# Fasting plasma metabolites in adults eating ultra-processed versus unprocessed diets in a crossover feeding trial

Adults admitted to a clinical research centre ate ad libitum diets supplying either 80% or 0% of energy from ultra-processed food (Nova classification) for two weeks each, in random order and without washout. Fasting plasma drawn at the end of each phase was profiled by untargeted LC-MS/MS, allowing within-person comparison of the two diets.

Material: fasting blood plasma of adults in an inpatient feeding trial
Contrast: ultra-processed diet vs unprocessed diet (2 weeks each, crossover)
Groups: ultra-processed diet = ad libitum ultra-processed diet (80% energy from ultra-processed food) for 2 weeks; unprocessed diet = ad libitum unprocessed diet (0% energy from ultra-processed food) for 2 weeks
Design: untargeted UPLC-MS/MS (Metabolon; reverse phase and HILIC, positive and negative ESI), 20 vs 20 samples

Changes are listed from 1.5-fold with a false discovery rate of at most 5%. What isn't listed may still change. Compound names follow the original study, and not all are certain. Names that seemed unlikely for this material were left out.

Of 766 compounds tested, 22 were higher and 40 lower in “ultra-processed diet” than in “unprocessed diet”.

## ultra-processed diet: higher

| Compound | Fold | Consistent replicates | q |
| --- | --- | --- | --- |
| 4-Vinylphenol sulfate | 6.9x | 20/20 | 9e-10 |
| 3-Methylcatechol sulfate | 4.1x | 19/20 | 0.0001 |
| 4-Ethylphenyl sulfate | 3.8x | 19/20 | 9e-05 |
| 4-Vinylguaiacol sulfate | 3.4x | 16/16 | 0.01 |
| Eicosanedioic acid | 3.2x | 20/20 | 8e-12 |
| Hyocholic acid | 3.2x | 14/15 | 0.001 |
| PC 14:0_16:0 | 2.7x | 20/20 | 3e-06 |
| 2-Methoxyhydroquinone sulfate | 2.6x | 17/18 | 0.005 |
| Imidazolepropionic acid | 2.5x | 18/19 | 0.008 |
| Ursodeoxycholic acid | 2.4x | 16/19 | 0.04 |
| Glutaric acid | 2.1x | 17/20 | 0.006 |
| gamma-CEHC | 2x | 20/20 | 0.003 |
| PC 14:0_20:4 (tentative) | 1.9x | 17/20 | 0.006 |
| CAR 24:0 (tentative) | 1.8x | 18/20 | 0.0006 |
| trans-4-Hydroxyproline | 1.8x | 20/20 | 3e-09 |
| FA 16:1;DC (tentative) | 1.7x | 19/20 | 0.008 |
| Deoxycholic acid | 1.7x | 14/18 | 0.04 |
| PI 16:0_18:1 (tentative) | 1.6x | 18/20 | 0.008 |
| 2-Oxoarginine (tentative) | 1.6x | 16/20 | 0.02 |
| Tridecenedioic acid (tentative) | 1.6x | 17/20 | 0.02 |
| PC 16:0_16:1 (tentative) | 1.6x | 18/20 | 0.0007 |
| N-Acetyl-2-aminooctanoic acid (tentative) | 1.5x | 15/20 | 0.05 |

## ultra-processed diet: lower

| Metabolite | Fold | Consistent replicates | q |
| --- | --- | --- | --- |
| 4-Allylphenol sulfate | 7.4x | 20/20 | 1e-10 |
| Maltol sulfate | 6.2x | 10/10 | 0.0008 |
| S-Methylmethionine | 4.4x | 9/9 | 4e-07 |
| Dimethyl sulfone | 4.4x | 13/13 | 3e-06 |
| 4-Allylpyrocatechol sulfate | 4.1x | 19/19 | 0.001 |
| Taurolithocholic acid 3-sulfate | 3.9x | 20/20 | 5e-05 |
| Sulfolithocholylglycine (tentative) | 3.8x | 20/20 | 4e-05 |
| 4-Methylcatechol sulfate | 3.4x | 20/20 | 0.0006 |
| Piperine | 3.2x | 19/20 | 0.007 |
| S-Methylcysteine sulfoxide | 3.2x | 20/20 | 8e-07 |
| Pentonic acid (tentative) | 3.2x | 20/20 | 5e-07 |
| 3-Hydroxyhippuric acid | 3.1x | 18/19 | 0.003 |
| Gentisic acid | 2.9x | 16/16 | 4e-06 |
| Cinnamoylglycine | 2.9x | 9/11 | 0.02 |
| S-Allylcysteine | 2.8x | 7/8 | 0.007 |
| Guaiacol sulfate | 2.6x | 20/20 | 5e-05 |
| 2-Acetamidophenol sulfate | 2.4x | 7/7 | 0.003 |
| DG 18:2_18:3 (tentative) | 2.3x | 18/20 | 0.0007 |
| Catechol sulfate | 2.1x | 20/20 | 0.0003 |
| CMPF | 2.1x | 18/20 | 0.0003 |
| Acisoga | 2.1x | 20/20 | 5e-05 |
| 3-(3-Hydroxyphenyl)propanoic acid | 2.1x | 16/16 | 0.009 |
| PE 18:2_18:2 (tentative) | 1.9x | 13/16 | 0.01 |
| DG 18:2_18:2 (tentative) | 1.9x | 17/20 | 0.007 |
| 3-Methylhistidine | 1.9x | 16/20 | 0.02 |
| 2,3-Dihydroxy-2-methylbutanoic acid | 1.9x | 8/8 | 0.006 |
| 3-Hydroxybutyric acid | 1.9x | 17/20 | 0.04 |
| DG 18:2_22:6 (tentative) | 1.8x | 17/19 | 0.007 |
| Tartronic acid | 1.8x | 17/20 | 0.01 |
| Threonic acid | 1.8x | 19/20 | 5e-05 |
| 3-Methyladipic acid | 1.8x | 10/10 | 0.001 |
| 2-Aminophenol sulfate | 1.8x | 19/20 | 0.03 |
| S-Methylcysteine | 1.7x | 19/20 | 0.01 |
| Oxalic acid | 1.7x | 19/20 | 0.0002 |
| Carotene diol | 1.6x | 19/20 | 0.001 |
| FA 16:2 | 1.6x | 17/20 | 0.01 |
| 3beta-Hydroxy-5-cholenoic acid | 1.6x | 15/17 | 0.008 |
| CAR 18:3 (tentative) | 1.6x | 19/20 | 0.0007 |
| N-Acetylisoputreanine | 1.6x | 20/20 | 0.0002 |
| Taurocholenate sulfate (tentative) | 1.5x | 16/20 | 0.03 |

Lower on the ultra-processed diet are compounds tied to vegetables, spices and herbs, such as S-methylmethionine, S-methylcysteine sulfoxide, S-allylcysteine, piperine and 4-allylphenol sulfate. Higher are several phenolic sulfates, including 4-vinylphenol, 4-ethylphenyl and 3-methylcatechol sulfates, as well as some bile acids such as hyocholic and ursodeoxycholic acid. Most changes are modest, and many reflect specific menu items rather than processing itself.